## Metabolites named in Brassica oleracea 'Early Big' leaves by negative-mode reverse-phase LC-MS

Leaves were taken from six-week-old cabbage-family plants of a cultivar susceptible to black rot, the disease caused by the bacterium Xanthomonas campestris pv. campestris. Plants were pretreated with oleamide, a fatty acid amide with reported activity against this pathogen, or left untreated. A day later they were inoculated with the bacterium or mock-inoculated, in the morning or the evening, and leaves were harvested one day after inoculation. The names listed here are pooled across all of these conditions and come without amounts.

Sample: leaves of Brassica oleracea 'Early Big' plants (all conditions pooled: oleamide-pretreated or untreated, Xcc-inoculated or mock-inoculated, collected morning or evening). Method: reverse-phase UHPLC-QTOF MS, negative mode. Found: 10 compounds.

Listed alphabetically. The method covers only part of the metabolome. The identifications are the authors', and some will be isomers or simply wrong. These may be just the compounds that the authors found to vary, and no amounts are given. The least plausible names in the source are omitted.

13-OxoODE; 2-Feruloyl-1-sinapoylgentiobiose; Citric acid; Flavonoid 3-O-glycoside; Flavonoid 7-O-glycoside; Glucoraphanin; Glutamic acid; Malic acid; Neoglucobrassicin; p-Coumaroylquinic acid.

The list includes two glucosinolates typical of brassicas: glucoraphanin, an aliphatic glucosinolate derived from methionine, and neoglucobrassicin, an indolic glucosinolate derived from tryptophan. Beside them are a hydroxycinnamoyl gentiobiose ester and p-coumaroylquinic acid from phenylpropanoid metabolism, the organic acids citric and malic acid, glutamic acid, and the linoleic acid-derived oxylipin 13-OxoODE. The two flavonoid glycoside entries are identified only to compound class.